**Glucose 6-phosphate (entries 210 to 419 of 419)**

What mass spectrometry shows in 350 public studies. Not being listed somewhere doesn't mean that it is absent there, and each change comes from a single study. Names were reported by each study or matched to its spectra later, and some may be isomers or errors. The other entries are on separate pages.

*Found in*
* embryonic stem cells (Mus musculus)	1 study
* prostate (Mus musculus)	1 study
* Th1 cells (Mus musculus)	1 study
* entorhinal cortex (Mus musculus)	1 study
* primary visual cortex (Mus musculus)	1 study
* embryonic fibroblasts (Mus musculus)	1 study
* induced renal tubular epithelial cells (Mus musculus)	1 study
* mIMCD-3 cells (Mus musculus)	1 study
* macrophages (Mus musculus)	1 study
* striatum (Mus musculus)	1 study
* bone marrow stromal cells (Mus musculus)	1 study
* bone marrow monocytes (Mus musculus)	1 study
* leaf (Nicotiana benthamiana)	1 study
* longissimus dorsi muscle (Oryctolagus cuniculus)	1 study
* developing grain (Oryza sativa)	1 study
* leaf (Oryza sativa)	1 study
* rumen contents (Ovis aries)	1 study
* longissimus dorsi muscle (Ovis aries)	1 study
* mycelium (Penicillium italicum)	1 study
* mycelium (Phytophthora nicotianae)	1 study
* phloem (Populus tremula)	1 study
* cambium (Populus tremula)	1 study
* expanding xylem (Populus tremula)	1 study
* mature xylem (Populus tremula)	1 study
* root (Populus tremula × Populus tremuloides)	1 study
* cultured cells (Prochlorococcus marinus)	1 study
* stem (Prunus mume)	1 study
* stem (Prunus mume with Prunus persica)	1 study
* cultured cells (Pseudomonas aeruginosa)	1 study
* cultured cells (Pseudomonas putida)	1 study
* colon (Rattus norvegicus)	1 study
* esophagus (Rattus norvegicus)	1 study
* myocardium (Rattus norvegicus)	1 study
* NRK-49F cells (Rattus norvegicus)	1 study
* gill (Scapharca subcrenata)	1 study
* leaf (Solanum habrochaites)	1 study
* glandular trichome (Solanum habrochaites)	1 study
* ovary (Solanum lycopersicum)	1 study
* leaf (Solanum lycopersicum)	1 study
* glandular trichome (Solanum lycopersicum)	1 study
* leaf (Solanum tuberosum with Phytophthora infestans)	1 study
* root (Sorghum bicolor)	1 study
* biofilm (Streptococcus mutans)	1 study
* cultured cells (Streptococcus pneumoniae)	1 study
* cultured cells (Streptomyces clavuligerus)	1 study
* biceps femoris muscle (Sus scrofa)	1 study
* cervix (Sus scrofa)	1 study
* jejunum (Sus scrofa)	1 study
* liver (Sus scrofa)	1 study
* sausage (Sus scrofa)	1 study
* heart (Sus scrofa)	1 study
* Sertoli cells (Sus scrofa)	1 study
* pupa (Telenomus remus)	1 study
* cultured cells (Thalassiosira pseudonana)	1 study
* cultured cells (Thalassiosira sp.)	1 study
* larva (Thitarodes xiaojinensis with Ophiocordyceps sinensis)	1 study
* spike (Triticum aestivum)	1 study
* flower (Vitex negundo)	1 study
* stem (Vitex negundo)	1 study
* leaf (Vitex negundo)	1 study
* cane (Vitis vinifera)	1 study
* leaf (Vitis vinifera)	1 study
* cultured cells (Yarrowia lipolytica)	1 study
* hot spring microbial mat (microbial community)	1 study
* supragingival dental plaque (microbial community with Homo sapiens)	1 study
* hindgut (microbial community with Bombus terrestris)	1 study

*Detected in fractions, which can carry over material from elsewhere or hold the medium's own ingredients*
* cultured cells, culture medium (Enterococcus faecium)	2 studies
* leaf surface, surface wash (Arabidopsis thaliana)	1 study
* duodenum, mucus (Camelus bactrianus)	1 study
* jejunum, mucus (Camelus bactrianus)	1 study
* ileum, mucus (Camelus bactrianus)	1 study
* cultured cells, culture medium (Enterococcus faecalis)	1 study
* seawater, dissolved metabolites (Gorgonia ventalina)	1 study
* blood plasma, extracellular vesicles (Homo sapiens)	1 study
* red blood cells, erythrocytes (Homo sapiens)	1 study
* SNU-368 cells, cytosol (Homo sapiens)	1 study
* cultured cells, culture medium (Lacticaseibacillus rhamnosus)	1 study
* cultured cells, culture medium (Limosilactobacillus fermentum)	1 study
* proximal colon, mucus (Mus musculus)	1 study
* mid colon, mucus (Mus musculus)	1 study
* distal colon, mucus (Mus musculus)	1 study
* cultured cells, culture medium (Myxococcus xanthus)	1 study
* root, root exudates (Plantago lanceolata)	1 study
* seawater, dissolved metabolites (Plexaura homomalla)	1 study
* seawater, dissolved metabolites (Porites astreoides)	1 study
* seawater, dissolved metabolites (Pseudodiploria strigosa)	1 study
* seawater, dissolved metabolites (Ramicrusta textilis)	1 study
* cultured cells, culture medium (Rhizopus microsporus)	1 study
* cultured cells, culture medium (Saccharomyces cerevisiae)	1 study
* seawater, dissolved metabolites (Siderastrea siderea)	1 study
* cultured cells, culture medium (Staphylococcus epidermidis)	1 study
* cultured cells, culture medium (Staphylococcus saprophyticus)	1 study
* cultured cells, culture medium (Streptomyces sp. HU2014)	1 study
* cultured cells, culture medium (Thalassiosira pseudonana)	1 study
* seawater, dissolved metabolites (microbial community)	1 study
* deep seawater, dissolved organic matter (microbial community)	1 study

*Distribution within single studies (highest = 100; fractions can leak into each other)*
* Vitex negundo: flower 100, stem 47, leaf 41
* Populus tremula: expanding xylem 100, mature xylem 87, phloem 47, cambium 33
* Homo sapiens: red blood cells 100, blood 67, blood plasma 7
* Homo sapiens: red blood cells 100, blood 75, blood plasma 3

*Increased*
* stroke ipsilateral vs sham, 2 weeks [brain tissue (cortex, hippocampus and thalamus) of male C57BL/6J mice]: 2-fold (n=6)
* stroke ipsilateral vs sham, 8 weeks [brain tissue (cortex, hippocampus and thalamus) of male C57BL/6J mice]: 1.8-fold (n=6)
* high light vs normal light, wild type [Chlamydomonas reinhardtii cells]: 1.9-fold (n=4)
* vip1-1 mutant vs wild type, normal light [Chlamydomonas reinhardtii cells]: 3.3-fold (n=4)
* vip1-1 mutant vs wild type, both under high light [Chlamydomonas reinhardtii cells]: 1.7-fold (n=4)
* 1 mM L-asparagine vs unsupplemented, both ASN2 deletion [Candida glabrata cells cultured in DMEM for 3 h]: 2.1-fold (n=6)
* 15 ppt vs 1 ppt salinity, both with 100 µg/L norfloxacin [cells of the halotolerant microalga Chlorella sp. AMC-2 grown in synthetic aquaculture wastewater with 100 µg/L norfloxacin]: 1.9-fold (n=3)
* strain KPC2 vs strain AJ218, both in RPMI 1640 medium [cells of Klebsiella pneumoniae clinical isolate KPC2 vs cells of Klebsiella pneumoniae clinical isolate AJ218]: 19-fold (n=6)
* RPMI + galactose vs RPMI + glucose [cells of Streptococcus pneumoniae blood isolate 4496 (serotype 1)]: 15-fold (n=6)
* RPMI + galactose vs RPMI + glucose [cells of Streptococcus pneumoniae blood isolate 180/15 (serotype 3)]: 16-fold (n=6)
* RPMI + galactose vs RPMI + glucose [cells of Streptococcus pneumoniae blood isolate 4559 (serotype 14)]: 42-fold (n=6)
* RPMI + galactose vs RPMI + glucose [cells of Streptococcus pneumoniae ear isolate 947 (serotype 14)]: 30-fold (n=6)
* 0.2 µM DZNep (4 days) vs DMSO [human erythroblasts differentiated in culture from cord blood CD34+ cells]: 2.2-fold (n=3)
* bacterial colonization vs germ-free, at 9 weeks [feces of gnotobiotic C57BL/6J mice]: 8-fold (n=4)
* bacteria plus yeast colonization vs germ-free, at 9 weeks [feces of gnotobiotic C57BL/6J mice]: 16-fold (n=4)
* bacteria plus yeasts vs yeasts alone, at 4 weeks [feces of gnotobiotic C57BL/6J mice]: 120-fold (n=3)
* ccRCC tumour vs adjacent normal kidney [surgically resected human kidney tissue from clear cell renal cell carcinoma patients]: 3.3-fold (n=11)
* 40 vs 20 days after topping, field site LF [leaves of field-grown Nicotiana tabacum cv. K326 plants]: 1.8-fold (n=3)
* X. translucens pv. translucens vs water infiltration, 12 h [mesophyll apoplastic fluid from leaves of barley (Hordeum vulgare cv. Morex)]: 14-fold (n=4)
* X. translucens pv. undulosa vs water infiltration, 24 h [mesophyll apoplastic fluid from leaves of barley (Hordeum vulgare cv. Morex)]: 11-fold (n=4)
* X. translucens pv. translucens vs water infiltration, 24 h [mesophyll apoplastic fluid from leaves of barley (Hordeum vulgare cv. Morex)]: 42-fold (n=4)
* heat stress (39 °C, 10 h/day, 7 days) vs normal temperature, both with saline gavage [liver of 8-week-old Kunming mice]: 4.1-fold (n=3)
* embryonic day 19.5 vs 15.5 [liver of mouse embryos in late gestation]: 31-fold (n=6)
* high altitude (4250 m) vs low altitude (2960 m) population [liver of adult male wild toad-headed lizards (Phrynocephalus vlangalii)]: 1.8-fold (n=10)
* postnatal day 56 vs postnatal day 21, vehicle-treated [liver of C57BL/6 mice]: 3.6-fold (n=6)
* niacin-free diet vs normal diet, both with GNE-617 [subcutaneous xenograft tumors of human Lu-139 small cell lung cancer cells in NOG mice]: 2.7-fold (n=4)
* GNE-617 vs untreated, both on niacin-free diet [subcutaneous xenograft tumors of human Lu-139 small cell lung cancer cells in NOG mice]: 2.3-fold (n=4)
* early-stage lung adenocarcinoma tumour vs paired normal adjacent tissue [resected lung tissue from patients with early-stage lung adenocarcinoma]: 1.7-fold (n=65)
* winter vs summer [needles of mature Cryptomeria fortunei trees]: 4.2-fold (n=3)
* pollinated vs unpollinated, 4 days after anthesis, wild type [ovaries of Solanum lycopersicum cv. Micro-Tom plants]: 2-fold (n=6)
* MMD knockout vs non-targeting control [human OVCAR-8 ovarian carcinoma cells]: 1.5-fold (n=3)
* barren-tolerant ecotype GS2 vs common ecotype GS1, both under control potassium [roots of wild soybean (Glycine soja) plants]: 1.9-fold (n=4)
* high-oil cultivar Liaodou 90 vs high-protein cultivar Liaodou 84 [developing seeds (R6 stage) of field-grown Glycine max]: 2.1-fold (n=6)
* embryonic day 21 vs embryonic day 15 [skin of female Yulin black duck embryos]: 3.3-fold (n=6)
* TFAM knockdown vs control [cytosolic fraction of human SNU-368 hepatocellular carcinoma cells]: 3.3-fold (n=6)
* TFAM knockdown vs control [mitochondria isolated from human SNU-368 hepatocellular carcinoma cells]: 3.3-fold (n=6)
* late-maturing CE3027 vs early-maturing CE3130, both not grafted [tubers of greenhouse-grown diploid potato lines]: 1.9-fold (n=5)
* high sugar diet (7 days) vs control diet, both fasted [bodies (thorax and abdomen) of adult male Drosophila melanogaster (w1118CS)]: 2.2-fold (n=5)
* high sugar diet (7 days) vs control diet, both refed with glucose [bodies (thorax and abdomen) of adult male Drosophila melanogaster (w1118CS)]: 1.9-fold (n=5)
* GNE-617 (collected day 5) vs no inhibitor, both on niacin-free diet [Lu-139 small cell lung carcinoma xenograft tumours grown subcutaneously in NOG mice]: 4.3-fold (n=5)

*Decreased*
* 10 mM lactic acid vs control medium (12 days) [human T cells expanded in culture from peripheral blood mononuclear cells after anti-CD3/CD28 activation]: 1.7-fold (n=4)
* acoziborole-resistant (drug withdrawn 48 h) vs wild type, both without drug [cultured bloodstream-form Trypanosoma brucei Lister 427 cells]: 1.7-fold (n=4)
* left-sided tubular adenocarcinoma vs matched normal colon [left colon tissue from colorectal cancer patients]: 2.9-fold (n=10)
* DSS-induced colitis vs healthy control [colon tissue of male C57BL/6 mice]: 5.2-fold (n=6)
* 14-day nutrient starvation vs 24 h growth, wild type [Chlamydomonas reinhardtii cells]: 2.6-fold (n=5)
* 14-day nutrient starvation vs 24 h growth, vip1-1 mutant [Chlamydomonas reinhardtii cells]: 2.7-fold (n=5)
* 6400 µmol/L uric acid (48 h) vs plain MRS medium [conditioned MRS culture medium of Limosilactobacillus fermentum strain M5e grown anaerobically]: 3.9-fold (n=3)
* ASN2 deletion vs wild type, both 3 h in DMEM [Candida glabrata cells incubated in DMEM]: 3-fold (n=6)
* ASN2 deletion vs wild type [Candida glabrata cells cultured in DMEM for 3 h]: 1.9-fold (n=6)
* human serum vs RPMI medium [Staphylococcus aureus strain BPH2900 cells]: 1.7-fold (n=6)
* pooled human serum vs RPMI medium (2 h) [cells of the clinical Escherichia coli isolate MS14384]: 3.7-fold (n=6)
* pooled human serum vs RPMI medium (2 h) [cells of the clinical Escherichia coli isolate MS14386]: 2.9-fold (n=6)
* pooled human serum vs RPMI medium (2 h) [cells of the clinical Escherichia coli isolate MS14387]: 2.6-fold (n=6)
* pooled human serum (2 h) vs RPMI 1640 medium, strain KPC2 [cells of Klebsiella pneumoniae clinical isolate KPC2]: 3-fold (n=6)
* 0% glucose (fasting) vs 2% glucose [Schizosaccharomyces pombe 972 h- cells grown in EMM2 minimal medium]: 870-fold (n=3)
* 0.02% glucose (starvation) vs 2% glucose [Schizosaccharomyces pombe 972 h- cells grown in EMM2 minimal medium]: 3.2-fold (n=3)
* 0.03% glucose vs 2% glucose [Schizosaccharomyces pombe 972 h- cells grown in EMM2 minimal medium]: 1.9-fold (n=3)
* zinc stress vs untreated [Streptococcus pneumoniae D39 cells grown in chemically defined medium]: 2.2-fold (n=6)
* spxB mutant vs wild type [Streptococcus pneumoniae D39 cells grown in chemically defined medium]: 72-fold (n=6)
* spxB lctO double mutant vs wild type [Streptococcus pneumoniae D39 cells grown in chemically defined medium]: 58-fold (n=6)
* tylosin-selected macrolide-resistant strain vs sensitive parent strain [Streptococcus suis ATCC 700794 cells grown in Todd-Hewitt broth to exponential phase]: 4.1-fold (n=6)
* elevated temperature vs ambient, superior spikelets at 15 days after flowering [dehulled developing grains from superior spikelets of field-grown rice]: 1.7-fold (n=6)
* 90 vs 30 days after pollination [embryos of developing Juglans mandshurica fruit]: 3-fold (n=3)
* antibiotic cocktail (3 days) vs untreated [faeces of 8-week-old male C57BL/6 mice]: 3.2-fold (n=38)
* antibiotic treatment vs untreated [feces of female C57BL/6J mice]: quantified only in control (n=8)
* erastin vs no erastin, both in glucose-free medium (14 h) [human HSC-3 oral squamous cell carcinoma cells]: 2.4-fold (n=5)
* Streptococcus pneumoniae hindbrain infection (24 h) vs mock injection [whole zebrafish (Danio rerio) larvae at 3 dpf]: 1.7-fold (n=12)
* ecotype GS2 vs ecotype GS1, both with normal potassium [leaves of wild soybean (Glycine soja) seedlings]: 2.5-fold (n=4)
* ecotype GS2 vs ecotype GS1, both under low potassium stress [leaves of wild soybean (Glycine soja) seedlings]: 2.1-fold (n=4)
* virulent Psm ES4326 vs mock infiltration (48 h), local leaves [infiltrated local rosette leaves of 4-5-week-old Arabidopsis thaliana Col-0 plants]: 1.8-fold (n=6)
* P. infestans 96 hpi vs before inoculation, susceptible cultivar Favorita [leaves of potato (Solanum tuberosum) plantlets]: 2.1-fold (n=6)
* intermittent fasting vs control [liver tissue of mice with MAFLD-associated hepatocellular carcinoma]: 3.8-fold (n=5)
* Cox10 knockout vs Cox10 floxed control [cultured CD31+ lung endothelial cells isolated from Cox10 floxed mice]: 9.5-fold (n=3, technical repeats)
* yogurt (fermented) vs non-fermented milk [lyophilized dairy products made from cow's milk]: 4.9-fold (n=5)
* KMT9α siRNA knockdown vs control siRNA (72 h) [human PC-3M prostate cancer cells]: 5.5-fold (n=6)
* 4-day antibiotics vs untreated, proximal colon [mucus layer scraped from the proximal colon of mice]: 2.8-fold (n=8)
* BCR knockout vs wild type, both with oligomycin (1 µM overnight) [human Ramos Burkitt lymphoma cells]: 3.2-fold (n=4)
* prolonged 150 mM NaCl vs water, prr7-5 RNAi line [roots of potted hybrid aspen (Populus tremula × P. tremuloides) plants]: 2.3-fold (n=4)
* 14 vs 7 days after flowering, cv. 9311 [developing grains of Oryza sativa indica cv. 9311]: 2.6-fold (n=4)
* 14 vs 7 days after flowering, cv. Nongken 58 [developing grains of Oryza sativa japonica cv. Nongken 58]: 2.4-fold (n=4)
* heat 45 °C for 5 h vs unstressed control [whole 11-day-old Arabidopsis thaliana Col-0 seedlings grown on agar plates]: 1.9-fold (n=3)
* water deficit (2 h air desiccation) vs unstressed control [whole 11-day-old Arabidopsis thaliana Col-0 seedlings grown on agar plates]: 2.8-fold (n=3)
* 2-day recovery after heat vs unstressed control [whole 11-day-old Arabidopsis thaliana Col-0 seedlings grown on agar plates]: 3-fold (n=3)
* gradual acclimation to 50 mM NaCl vs no salt [shoots of 28-day-old soil-grown Lotus japonicus Gifu plants]: 1.8-fold (n=7)
* 50 mM NaCl from germination vs no salt [shoots of 28-day-old soil-grown Lotus japonicus Gifu plants]: 2.2-fold (n=7)
* 75 mM NaCl from germination vs no salt [shoots of 28-day-old soil-grown Lotus japonicus Gifu plants]: 1.7-fold (n=5)
* 50 mM NaCl from day 8 vs no salt [shoots of soil-grown Lotus japonicus Gifu plants at 28 days]: 1.8-fold (n=6)
* NaCl stepwise to 100 mM vs no salt [shoots of soil-grown Lotus japonicus Gifu plants at 28 days]: 1.6-fold (n=6)
* NaCl stepwise to 150 mM vs no salt [shoots of soil-grown Lotus japonicus Gifu plants at 28 days]: 2.2-fold (n=6)
* 50 mM NaCl from germination vs no salt [shoots of soil-grown Lotus japonicus Gifu plants at 28 days]: 1.8-fold (n=6)
* 75 mM NaCl from germination vs no salt [shoots of soil-grown Lotus japonicus Gifu plants at 28 days]: 2-fold (n=4)
* salt stress then 3-day recovery vs no salt [shoots of hydroponically grown peanut (Arachis hypogaea cv. Luhua 14) seedlings]: 3.9-fold (n=6)
* deoxynivalenol vs water mock at 24 h, cultivar Remus [treated spikelets with rachis from flowering ears of Triticum aestivum]: 2-fold (n=5)
* deoxynivalenol vs water mock at 12 h, near-isogenic line C3 [treated spikelets with rachis from flowering ears of Triticum aestivum]: 1.5-fold (n=5)
* 120 d storage at 12 °C vs at harvest [taproots of greenhouse-grown sugarbeet (Beta vulgaris) plants]: 1.9-fold (n=6)
* storage at 12 °C vs 5 °C, both for 40 d [taproots of greenhouse-grown sugarbeet (Beta vulgaris) plants]: 1.5-fold (n=6)
* 180 vs 90 days after planting [tubers of 'Tiegun' yam (Dioscorea polystachya)]: 1.9-fold (n=6)
* 2-deoxyglucose plus metformin vs 2-deoxyglucose alone [human glioblastoma UVW cells expressing the noradrenaline transporter]: 3.8-fold (n=4)

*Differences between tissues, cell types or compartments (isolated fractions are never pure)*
* plasma vs whole blood [Homo sapiens]: 25-fold lower (n=4)
* ipsilateral vs contralateral hemisphere, 2 weeks after stroke [brain tissue (cortex, hippocampus and thalamus) of male C57BL/6J mice]: 1.9-fold higher (n=6)
* ipsilateral vs contralateral hemisphere, 8 weeks after stroke [brain tissue (cortex, hippocampus and thalamus) of male C57BL/6J mice]: 1.9-fold higher (n=6)
* expanding xylem vs cambium [tangential cryosections of the stem wood-forming zone of mature Populus tremula trees]: 3.2-fold higher (n=5)
* flower vs stem [Vitex negundo]: 1.8-fold higher (n=3)
* flower vs leaf [Vitex negundo]: 2.3-fold higher (n=3)
* ileal vs duodenal Peyer's patches [Camelus bactrianus mucus]: 44-fold lower (n=6)
* induced renal tubular epithelial cells vs the embryonic fibroblasts they were reprogrammed from, both untreated [Mus musculus]: 2.3-fold higher (n=3)
* induced renal tubular epithelial cells vs mIMCD-3 cells, both untreated [Mus musculus]: 5.3-fold lower (n=3)
* red blood cells vs plasma, after 10 h fasting [Homo sapiens]: 13-fold higher (n=4)
* red blood cells vs plasma [Homo sapiens]: 7.8-fold higher (n=3)
* red blood cell fraction vs plasma [Homo sapiens]: 31-fold higher (n=4)